== CAR 18:0;DC ==

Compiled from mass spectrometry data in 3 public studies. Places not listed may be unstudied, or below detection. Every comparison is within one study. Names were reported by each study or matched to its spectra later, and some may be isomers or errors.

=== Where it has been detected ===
  blood plasma (Homo sapiens): 3 studies

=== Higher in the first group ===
  transplant recipients without GVHD (day 90) vs healthy sibling donors [human EDTA blood plasma from adults in HLA-identical sibling stem cell transplant pairs]: 1.6-fold (n=30)
  transplant recipients at acute GVHD onset vs healthy sibling donors [human EDTA blood plasma from adults in HLA-identical sibling stem cell transplant pairs]: 1.8-fold (n=26)